Metabolites in distal colon mucus of conventionally colonized mice (negative-ion LC-MS)

The mucus layer was scraped from the last centimetre of the colon of mice with a normal specific-pathogen-free microbiota after discarding luminal content. Metabolites were measured by untargeted reverse-phase LC-MS in negative ion mode, suited to acids such as fatty acids and organic acids. The study compares colon regions to understand how the microbiota contributes to regional identity.

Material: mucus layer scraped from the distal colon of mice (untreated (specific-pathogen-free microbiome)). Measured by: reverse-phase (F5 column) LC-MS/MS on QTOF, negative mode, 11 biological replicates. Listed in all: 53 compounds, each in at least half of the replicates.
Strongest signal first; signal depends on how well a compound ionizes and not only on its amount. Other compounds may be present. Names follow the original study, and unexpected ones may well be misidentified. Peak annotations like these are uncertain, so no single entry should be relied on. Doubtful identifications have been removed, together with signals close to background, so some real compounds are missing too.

{"Rank": 1, "Metabolite": "Uric acid"}
{"Rank": 2, "Metabolite": "Taurine"}
{"Rank": 3, "Metabolite": "Arachidonic acid"}
{"Rank": 4, "Metabolite": "Oleic acid"}
{"Rank": 5, "Metabolite": "Docosahexaenoic acid"}
{"Rank": 6, "Metabolite": "Glucose 6-phosphate"}
{"Rank": 7, "Metabolite": "Malic acid"}
{"Rank": 8, "Metabolite": "Linoleic acid"}
{"Rank": 9, "Metabolite": "N-Acetylneuraminic acid"}
{"Rank": 10, "Metabolite": "Tyrosine"}
{"Rank": 11, "Metabolite": "EPA"}
{"Rank": 12, "Metabolite": "Glutathione disulfide"}
{"Rank": 13, "Metabolite": "Sedoheptulose 7-phosphate"}
{"Rank": 14, "Metabolite": "Aspartic acid"}
{"Rank": 15, "Metabolite": "Creatine"}
{"Rank": 16, "Metabolite": "Glycerophosphoric acid"}
{"Rank": 17, "Metabolite": "Uracil"}
{"Rank": 18, "Metabolite": "Pyroglutamic acid"}
{"Rank": 19, "Metabolite": "FA 22:4"}
{"Rank": 20, "Metabolite": "Glutamic acid"}
{"Rank": 21, "Metabolite": "AMP"}
{"Rank": 22, "Metabolite": "Xanthosine"}
{"Rank": 23, "Metabolite": "FAD"}
{"Rank": 24, "Metabolite": "Glutamine"}
{"Rank": 25, "Metabolite": "alpha-Linolenic acid"}
{"Rank": 26, "Metabolite": "Pantothenic acid"}
{"Rank": 27, "Metabolite": "Histidine"}
{"Rank": 28, "Metabolite": "FA 20:1"}
{"Rank": 29, "Metabolite": "GMP"}
{"Rank": 30, "Metabolite": "9-HODE"}
{"Rank": 31, "Metabolite": "Methionine"}
{"Rank": 32, "Metabolite": "Glutathione"}
{"Rank": 33, "Metabolite": "Tryptophan"}
{"Rank": 34, "Metabolite": "Leucine"}
{"Rank": 35, "Metabolite": "FMN"}
{"Rank": 36, "Metabolite": "Succinic acid"}
{"Rank": 37, "Metabolite": "Riboflavin"}
{"Rank": 38, "Metabolite": "Glucosamine 6-phosphate"}
{"Rank": 39, "Metabolite": "IMP"}
{"Rank": 40, "Metabolite": "3-(3-Hydroxyphenyl)propanoic acid"}
{"Rank": 41, "Metabolite": "Proline"}
{"Rank": 42, "Metabolite": "Heptadecanoic acid"}
{"Rank": 43, "Metabolite": "Pseudouridine"}
{"Rank": 44, "Metabolite": "Fumaric acid"}
{"Rank": 45, "Metabolite": "gamma-Glu-Leu"}
{"Rank": 46, "Metabolite": "UMP"}
{"Rank": 47, "Metabolite": "Nicotinic acid"}
{"Rank": 48, "Metabolite": "N2,N2-Dimethylguanosine"}
{"Rank": 49, "Metabolite": "Lignoceric acid"}
{"Rank": 50, "Metabolite": "Behenic acid"}
{"Rank": 51, "Metabolite": "Kynurenic acid"}
{"Rank": 52, "Metabolite": "3-Hydroxyphenylacetic acid"}
{"Rank": 53, "Metabolite": "Phenylacetylglycine"}

Uric acid is the most intense signal here, ahead of taurine and the fatty acids arachidonic, oleic and docosahexaenoic acid. Intermediates of central carbon metabolism (glucose 6-phosphate, sedoheptulose 7-phosphate, malic acid) and glutathione disulfide reflect cells carried along in the scraped mucus.